## Metabolites identified in human urine from older adults by positive-mode LC-MS

Midstream urine from adults over 50 with Alzheimer's disease, mild cognitive impairment or normal cognition was extracted with cold methanol and analysed by untargeted reversed-phase liquid chromatography with high-resolution mass spectrometry in positive ion mode. The identifications are pooled across all participants and no amounts are given.

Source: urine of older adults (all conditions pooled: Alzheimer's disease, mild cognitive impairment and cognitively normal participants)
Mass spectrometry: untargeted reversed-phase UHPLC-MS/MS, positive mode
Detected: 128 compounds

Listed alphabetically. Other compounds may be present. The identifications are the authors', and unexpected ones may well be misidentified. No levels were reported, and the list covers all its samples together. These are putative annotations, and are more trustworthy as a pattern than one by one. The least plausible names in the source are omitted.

1-Methyladenine; 1-Methyladenosine; 1-Methylnicotinamide; 1-Methyluric acid; 1-Methylxanthine; 11-Hydroxyandrosterone; 11-Ketoetiocholanolone; 2-Furoylglycine; 2-Methylbutyrylcarnitine; 3-Aminoisobutyric acid; 3-Hydroxy-3-methylglutaric acid; 3-Hydroxyanthranilic acid; 3-Methylcrotonylglycine; 3-Methylcytidine; 3-Ureidopropionic acid; 4-Guanidinobutanoic acid; 4-Hydroxycinnamic acid; 4-Pyridoxic acid.
5'-Methylthioadenosine; 5-Hydroxyindoleacetic acid; 5-Hydroxytryptophan; 5-Methyluridine; 7-Methylxanthine; Acetaminophen; Adenosine; Ala-Pro; Ala-Trp; Androsterone; Arginine; Asp-Glu; Asp-Phe; Betaine; Biopterin; Caffeine; cAMP; CAR 10:0.
CAR 10:1; CAR 16:0; CAR 18:2; CAR 2:0; CAR 3:0; CAR 5:0; CAR 6:0; CAR 7:0; Carnitine; Carnosine; cGMP; Choline; Cinnamoylglycine; Cortisol; Cortisone; Cotinine; Creatine; Creatinine.
Cyclo(Pro-Tyr); Cytidine; Daidzein; Deoxyuridine; Ergothioneine; gamma-Glu-Tyr; Genistein; Glutamic acid; Glutamine; Gly-Pro; Gly-Tyr; Guanidinosuccinic acid; Guanidoacetic acid; Hippuric acid; Histamine; Homoarginine; Homocitrulline; Hydroxyproline.
Hypoxanthine; Imidazolelactic acid; Indole-3-acetic acid; Inosine; Isoleucine; Kynurenine; Leu-Pro; Leucine; Lithocholic acid 3-sulfate; Lysine; Metanephrine; Methylhippuric acid; Methylimidazoleacetic acid; N-Acetylarginine; N-Acetylaspartic acid; N-Acetylgalactosamine; N-Acetylglutamine; N-Acetylhistidine.
N-Acetylmethionine; N-Acetylornithine; N-Acetylphenylalanine; N-Acetyltryptophan; N-Acetyltyrosine; N-Lactoyl-phenylalanine; N4-Acetylcytidine; N6,N6,N6-Trimethyllysine; N6-Acetyllysine; N6-Carboxymethyllysine; N8-Acetylspermidine; Neopterin; Nicotinamide; Ornithine; Pantothenic acid; Phe-Pro; Phenylacetylglutamine; Phenylacetylglycine.
Phenylalanine; Pipecolic acid; Pro-Hyp; Pro-Leu; Proline; Pyridoxine; Pyroglutamic acid; Quinolinic acid; Riboflavin; SDMA; Stachydrine; Tetrahydrocortisone; Theobromine; Theophylline; Thiamine; Threonine; Tryptophan; Uracil.
Urocanic acid; Xanthine.

Positive mode picks up nitrogen-containing compounds well, so the list includes creatinine, creatine, a series of short- and long-chain acylcarnitines, modified nucleosides such as 1-methyladenosine, and acetylated amino acids. Several entries reflect diet, smoking or medication rather than endogenous metabolism: caffeine and its products theophylline, theobromine and methylxanthines, cotinine from nicotine, acetaminophen, and the soy isoflavones daidzein and genistein. Cortisol, cortisone and androgen metabolites such as androsterone are among the steroids routinely excreted in urine.